## FCCP-treated versus vehicle-treated human Hep-G2 cells: HILIC positive-mode metabolites

Hep-G2 human hepatoblastoma cells were exposed for 2 h to 53.4 µM FCCP (carbonyl cyanide p-trifluoromethoxyphenylhydrazone) or to the DMSO vehicle; this dose was estimated to lower viability by 10%. FCCP is a protonophore that dissipates the mitochondrial proton gradient, uncoupling respiration from ATP synthesis. Extracts were analysed by HILIC LC-MS in positive ion mode.

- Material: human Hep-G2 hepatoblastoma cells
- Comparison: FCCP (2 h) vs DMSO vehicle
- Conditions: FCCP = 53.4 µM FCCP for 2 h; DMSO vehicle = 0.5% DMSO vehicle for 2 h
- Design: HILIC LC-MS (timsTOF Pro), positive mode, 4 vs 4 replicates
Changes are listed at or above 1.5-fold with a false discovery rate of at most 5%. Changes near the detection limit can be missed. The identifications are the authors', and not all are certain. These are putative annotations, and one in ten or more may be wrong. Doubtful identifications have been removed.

Of 59 compounds tested, 6 were higher and 6 lower in “FCCP” than in “DMSO vehicle”.

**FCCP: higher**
name	fold	replicates agreeing	q
CAR 18:1	11×	4/4	1e-05
CDP-ethanolamine	8.6×	4/4	5e-06
CAR 16:0	6.1×	4/4	8e-06
CAR 18:0	2.9×	4/4	7e-05
CAR 6:0	2.1×	4/4	6e-05
S-Adenosylmethionine	1.9×	4/4	0.001

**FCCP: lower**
compound	fold	replicates agreeing	q
Phosphocreatine	17×	4/4	0.0001
CAR 4:0	2.6×	4/4	1e-05
UMP	2.5×	4/4	1e-05
Nicotinamide	1.7×	4/4	0.03
LPC 18:2	1.6×	4/4	0.008
LPC 14:0	1.5×	4/4	0.0005

Phosphocreatine drops about 17-fold, as expected when ATP production collapses and the creatine kinase buffer is drawn down. Long-chain acylcarnitines (CAR 18:1, 16:0, 18:0) and CDP-ethanolamine rise.